## PG 32:1

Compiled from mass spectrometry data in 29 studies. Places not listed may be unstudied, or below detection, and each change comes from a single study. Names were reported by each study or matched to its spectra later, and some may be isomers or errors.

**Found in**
* cultured cells (Pseudomonas aeruginosa): 2 studies
* cultured cells (Saccharomyces cerevisiae): 2 studies
* cultured cells (Acidithiobacillus ferrooxidans): 1 study
* shoot (Arabidopsis thaliana): 1 study
* cultured cells (Bordetella pertussis): 1 study
* lung (Canis lupus familiaris): 1 study
* lung (Canis lupus familiaris with Toxocara canis): 1 study
* cultured cells (Chaetoceros tenuissimus): 1 study
* iPSC-derived brain organoids (Homo sapiens): 1 study
* heart left ventricle (Homo sapiens): 1 study
* THP-1 macrophages (Homo sapiens): 1 study
* esophageal squamous cell carcinoma cells (Homo sapiens): 1 study
* leaf (Medicago sativa): 1 study
* colon contents (Mus musculus): 1 study
* C2C12 cells (Mus musculus): 1 study
* intestinal contents (Mus musculus): 1 study
* intestinal contents (Mus musculus with Escherichia coli): 1 study
* inner ear (Mus musculus): 1 study
* feces (Mus musculus): 1 study
* brown adipose tissue (Mus musculus): 1 study
* cerebral cortex (Mus musculus): 1 study
* liver (Mus musculus): 1 study
* cultured cells (Mycolicibacterium smegmatis): 1 study
* leaf (Solanum lycopersicum): 1 study
* biofilm (Streptococcus mutans): 1 study
* cultured cells (Sulfitobacter sp.): 1 study
* flower (Vitex negundo): 1 study
* stem (Vitex negundo): 1 study
* leaf (Vitex negundo): 1 study
* ocean water column (microbial community): 1 study

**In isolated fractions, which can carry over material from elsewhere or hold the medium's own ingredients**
* cultured cells, extracellular vesicles (Bacillus cereus): 1 study

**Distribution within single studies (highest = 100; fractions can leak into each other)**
* Vitex negundo: leaf 100, flower 77, stem 27

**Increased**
* Saccharomyces cerevisiae cells; vacuole-targeted CFAse vs empty vector: 2.4-fold (n=3)
* human THP-1 cells differentiated into macrophages with PMA and starved in EBSS; oxLDL (24 h) vs PBS (24 h): 2.5-fold (n=3)

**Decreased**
* mouse C2C12 cells; Scd1 knockout vs wild type, both differentiated for 96 h: 1.8-fold (n=3)
* mouse C2C12 cells; Scd1 knockout vs wild type, both differentiated with 10 µM oleic acid: 1.6-fold (n=3)

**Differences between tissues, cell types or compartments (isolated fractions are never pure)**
* Vitex negundo; flower vs stem: 3.1-fold higher (n=3)